Urobilinogen

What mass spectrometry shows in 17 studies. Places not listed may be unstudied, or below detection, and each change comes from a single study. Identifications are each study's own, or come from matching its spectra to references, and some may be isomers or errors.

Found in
- feces (Homo sapiens) — 4 studies
- feces (Mus musculus) — 4 studies
- rectal contents (Bos taurus) — 1 study
- cecal contents (Gallus gallus) — 1 study
- urine (Homo sapiens) — 1 study
- feces (Mus musculus with Romboutsia ilealis) — 1 study
- colon contents (Mus musculus) — 1 study
- intestinal contents (Mus musculus) — 1 study
- cecal contents (Rattus norvegicus) — 1 study
- feces (Rattus norvegicus) — 1 study
- colon contents (Sus scrofa) — 1 study
- feces (Sus scrofa) — 1 study